**Cer 14:1;O2/22:0**

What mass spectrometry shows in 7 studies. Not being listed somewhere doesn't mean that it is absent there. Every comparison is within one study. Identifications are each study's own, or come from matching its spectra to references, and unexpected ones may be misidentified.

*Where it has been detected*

- whole body (Anopheles coluzzii with Plasmodium falciparum) — 1 study
- embryo (Anopheles gambiae) — 1 study
- hemolymph (Bombus terrestris) — 1 study
- wing (Bombyx mori) — 1 study
- whole adult (Drosophila melanogaster) — 1 study
- whole adult fly (Drosophila melanogaster) — 1 study
- larva (Thitarodes xiaojinensis) — 1 study
- larva (Thitarodes xiaojinensis with Ophiocordyceps sinensis) — 1 study

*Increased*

- embryos laid by blood-fed Anopheles gambiae females; 22-24 h vs 4-6 h after laying, dsGFP control embryos: 3.8-fold (n=3)
- embryos laid by blood-fed Anopheles gambiae females; 36-38 h vs 4-6 h after laying, dsGFP control embryos: 3.3-fold (n=3)